# Diterpene glycoside profiles in leaves of Nicotiana attenuata lines silenced in glycoside biosynthesis genes

17-hydroxygeranyllinalool diterpene glycosides (HGL-DTGs) are abundant anti-herbivore defence compounds in the wild tobacco Nicotiana attenuata. They are built from a diterpene backbone and then decorated with glucose, rhamnose and malonyl groups. Leaves of 42-day-old elongated (bolting) plants were compared across wild type and stably silenced RNAi lines. The silenced genes are geranylgeranyl diphosphate synthase (GGPPS), which supplies the diterpene precursor; the rhamnosyltransferase UGT91T1; the glucosyltransferase UGT74P5; and UGT74P5 together with UGT74P3.

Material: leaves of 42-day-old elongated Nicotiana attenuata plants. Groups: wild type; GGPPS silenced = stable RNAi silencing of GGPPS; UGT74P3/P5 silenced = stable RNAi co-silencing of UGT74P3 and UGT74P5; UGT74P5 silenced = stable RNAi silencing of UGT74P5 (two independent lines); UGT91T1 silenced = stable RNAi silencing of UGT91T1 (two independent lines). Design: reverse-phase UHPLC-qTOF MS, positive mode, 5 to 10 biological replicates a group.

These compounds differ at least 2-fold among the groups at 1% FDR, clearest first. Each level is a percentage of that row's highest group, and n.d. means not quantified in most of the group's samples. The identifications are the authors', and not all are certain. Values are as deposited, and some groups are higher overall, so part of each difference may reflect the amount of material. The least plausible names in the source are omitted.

molecule,wild type,GGPPS silenced,UGT74P3/P5 silenced,UGT74P5 silenced,UGT91T1 silenced
Nicotianoside V,39,5,42,100,<1
Nicotianoside IV,30,3,70,100,<1
Nicotianoside XIIb,6,<1,18,46,100
Nicotianoside XIIc,4,<1,5,15,100
Lyciumoside IV,76,<1,100,33,7
Nicotianoside XIIIe,4,1,10,26,100
Nicotianoside XIIa,7,2,13,9,100
Attenoside,22,4,100,82,3
Nicotianoside XIIIc,5,2,9,22,100
Nicotianoside Ia,100,2,68,96,11
Nicotianoside VIb,20,6,51,100,3
Nicotianoside Ib,100,2,65,88,15
Nicotianoside XIIId,5,2,5,14,100
Nicotianoside XIIIb,10,3,14,39,100
Nicotianoside XIIIf,12,5,5,20,100
Nicotianoside XIIIa,24,16,8,29,100

All of these glycosides are low in GGPPS-silenced leaves, as expected when the diterpene precursor is limited. In UGT91T1-silenced leaves, the rhamnose-bearing lyciumoside IV and attenoside are low, while the nicotianoside XII and XIII forms reach their highest levels. Most identities are putative assignments from spectral matching to a library of these glycosides, and lettered names denote isomers.